Title: Galactaric acid

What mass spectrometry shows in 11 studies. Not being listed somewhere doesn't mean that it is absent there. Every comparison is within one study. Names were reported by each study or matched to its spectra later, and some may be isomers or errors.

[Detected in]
feces (Mus musculus)	2 studies
leaf (Amaranthus caudatus)	1 study
leaf (Amaranthus cruentus)	1 study
leaf (Amaranthus hypochondriacus)	1 study
feces (Homo sapiens)	1 study
shoot (Lotus burttii)	1 study
shoot (Lotus corniculatus)	1 study
shoot (Lotus creticus)	1 study
shoot (Lotus filicaulis)	1 study
shoot (Lotus japonicus)	1 study
shoot (Lotus tenuis)	1 study
shoot (Lotus uliginosus)	1 study
blood plasma (Mus musculus)	1 study
blood serum (Mus musculus)	1 study
urine (Mus musculus)	1 study
leaf (Nicotiana tabacum)	1 study
tuber (Solanum tuberosum)	1 study
leaf (Withania somnifera)	1 study

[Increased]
cultivar Hopi Red Dye vs Golden Giant — leaves of 2-month-old greenhouse-grown Amaranthus cruentus plants — 3.3× (n=3)
NaCl up to 150 mM vs no added salt — shoots of Lotus uliginosus var. LE G27 plants — 1.9× (n=6)
gradual NaCl stress up to 150 mM vs control — shoots of Lotus uliginosus var. LE G27 plants — 1.7× (n=6)

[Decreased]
gradual NaCl stress up to 150 mM vs control — shoots of Lotus corniculatus var. San Gabriel plants — 1.8× (n=6)
gradual NaCl stress up to 150 mM vs control — shoots of Lotus japonicus Gifu B-129 plants — 1.6× (n=6)
CE3130 scion vs CE3027 scion, both on CE3027 rootstock — tubers of greenhouse-grown diploid potato lines — 1.6× (n=5)